# Guanylyl-(3'-5')-uridine

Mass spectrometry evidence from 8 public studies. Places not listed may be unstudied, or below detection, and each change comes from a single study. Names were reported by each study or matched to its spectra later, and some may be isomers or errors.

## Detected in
- feces (Homo sapiens) | 1 study
- skin (Homo sapiens) | 1 study
- patient-derived xenograft tumor (Homo sapiens with Mus musculus) | 1 study
- breast tumor (Homo sapiens) | 1 study
- cecal contents (Mus musculus) | 1 study
- prostate (Mus musculus) | 1 study
- placenta (Mus musculus) | 1 study
- fetal serum (Mus musculus) | 1 study
- brain (Mus musculus) | 1 study
- liver (Mus musculus) | 1 study
- feces (Mus musculus) | 1 study

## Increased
- dorsolateral prostate lobes of 24-week-old FVB mice; Hi-MYC vs wild type, both on control diet: 1.7x (n=6)
- dorsolateral prostate lobes of 24-week-old FVB mice; Hi-MYC vs wild type, both on high-fat diet: 2.3x (n=6)

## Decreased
- liver of C57BL/6 mice; postnatal day 56 vs postnatal day 21, vehicle-treated: 1.6x (n=6)
- skin biopsies from the lower leg of older human adults; chronic venous ulcer edge vs unwounded skin: 1.5x (n=9)